# Fatty acids in wild-type Candida auris grown on glycerol versus glucose

Wild-type Candida auris was grown on agar containing either glycerol (YPG) or glucose (YPD). Glycerol is a non-fermentable carbon source that pushes yeasts toward respiratory metabolism, and in this species it favours a rod-like cell form that can later filament. Total fatty acids were measured as methyl esters by targeted GC-MS/MS.

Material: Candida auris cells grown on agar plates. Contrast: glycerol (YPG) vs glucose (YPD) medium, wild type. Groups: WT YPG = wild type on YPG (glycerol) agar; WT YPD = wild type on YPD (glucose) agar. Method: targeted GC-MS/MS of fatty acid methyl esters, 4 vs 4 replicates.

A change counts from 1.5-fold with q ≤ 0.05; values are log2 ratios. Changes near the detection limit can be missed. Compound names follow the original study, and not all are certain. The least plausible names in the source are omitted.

Of 8 compounds tested, 5 were higher and none lower in “WT YPG” than in “WT YPD”.

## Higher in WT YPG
Linoleic acid  +2.8, q=2e-05
Oleic acid  +1.9, q=3e-05
Palmitoleic acid  +1.0, q=0.001
Palmitic acid  +0.6, q=0.004
Stearic acid  +0.6, q=0.004

All the fatty acids listed are higher on glycerol. The unsaturated ones rise most, with linoleic acid about sevenfold and oleic acid about fourfold higher, against roughly 1.5-fold for palmitic and stearic acids, so the acyl pool becomes more unsaturated.